Title: 4-Hydroxybenzoyl glucose

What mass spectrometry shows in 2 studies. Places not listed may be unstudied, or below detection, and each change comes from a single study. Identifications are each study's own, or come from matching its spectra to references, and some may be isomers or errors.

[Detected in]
leaf (Kandelia obovata) | 1 study
leaf (Solanum lycopersicum) | 1 study
root tip (Solanum lycopersicum) | 1 study

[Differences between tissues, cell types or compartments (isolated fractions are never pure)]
root tip vs leaf, control plants — Solanum lycopersicum — 5.8× higher (n=6)